Root metabolite changes under low potassium in a barren-tolerant wild soybean (Glycine soja) ecotype

This comparison uses roots of a wild soybean (Glycine soja) ecotype from barren soils, considered tolerant of potassium deficiency. Plants grown for two weeks on a low potassium supply were compared with plants given a normal supply. Root extracts were methoximated and silylated, then analysed by gas chromatography–mass spectrometry.

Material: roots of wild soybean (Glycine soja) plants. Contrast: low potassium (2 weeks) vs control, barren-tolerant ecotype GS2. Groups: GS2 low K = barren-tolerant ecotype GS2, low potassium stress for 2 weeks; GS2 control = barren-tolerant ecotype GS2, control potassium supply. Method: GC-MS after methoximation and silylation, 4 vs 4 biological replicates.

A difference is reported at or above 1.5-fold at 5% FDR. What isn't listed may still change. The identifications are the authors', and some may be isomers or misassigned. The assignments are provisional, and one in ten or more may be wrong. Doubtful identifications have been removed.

Of 57 compounds compared, 5 were higher and 5 lower in “GS2 low K” than in “GS2 control”.

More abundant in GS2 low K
- Guanine | 2.3x, 3/3 agree, q=0.02
- Inosine | 2.2x, 4/4 agree, q=0.004
- Malic acid | 2.1x, 4/4 agree, q=0.006
- Uracil | 1.9x, 4/4 agree, q=0.03
- Stearic acid | 1.7x, 4/4 agree, q=0.03

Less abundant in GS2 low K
- Malonic acid | 6x, 4/4 agree, q=0.003
- myo-Inositol | 2.5x, 4/4 agree, q=2e-06
- Alanine | 2x, 4/4 agree, q=0.007
- Galacturonic acid | 1.9x, 4/4 agree, q=0.0002
- GABA | 1.6x, 4/4 agree, q=0.003

Several purine and pyrimidine compounds, namely guanine, inosine and uracil, are higher under low potassium, as is malic acid. Malonic acid falls about six-fold, and myo-inositol, alanine and GABA are also lower.